Total fatty acids in primary triple-negative breast cancer xenograft tissue after 7 days on the chick chorioallantoic membrane versus 7 days as cultured slices

A primary triple-negative breast cancer patient-derived xenograft grown in immunodeficient mice was split into two ex vivo models. Fresh fragments were engrafted onto the chick chorioallantoic membrane, where the embryo's circulation supplies yolk-derived lipids, while 500 µm slices were cultured in RPMI medium with 10% fetal bovine serum, whose lipid supply is much lower. After 7 days the tissue lipids were saponified to measure total fatty acid composition.

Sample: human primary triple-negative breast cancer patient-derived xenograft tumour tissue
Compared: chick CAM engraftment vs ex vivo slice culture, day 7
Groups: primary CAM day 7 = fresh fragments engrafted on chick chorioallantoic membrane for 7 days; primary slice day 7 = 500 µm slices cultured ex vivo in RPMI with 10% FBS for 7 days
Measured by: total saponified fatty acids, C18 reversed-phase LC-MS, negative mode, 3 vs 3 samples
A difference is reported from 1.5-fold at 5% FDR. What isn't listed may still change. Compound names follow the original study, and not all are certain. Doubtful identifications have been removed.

Of 22 compounds compared, none was higher and 7 lower in “primary CAM day 7” than in “primary slice day 7”.

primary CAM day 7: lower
metabolite,fold_change,replicates_agreeing
FA 24:5,3.2×,3/3
FA 18:3,2.6×,3/3
FA 24:4,2.3×,3/3
FA 24:6,2.2×,3/3
FA 22:5,2×,3/3
FA 20:3,2×,3/3
FA 22:3,1.8×,3/3

The fatty acids that are lower in the membrane engrafts are all polyunsaturated, including several very-long-chain species with 22 or 24 carbons (24:4, 24:5, 24:6, 22:5, 22:3) along with 18:3 and 20:3. For these fatty acids the tumour taken directly from the mouse resembles the membrane engrafts, while the slices are already lower by day 2, so the gap appears to arise mainly early in slice culture. Values are shares of total fatty acids in each sample, not absolute amounts. All replicates derive from a single patient-derived tumour line. Engrafts can contain chick cells and both models contain mouse stroma.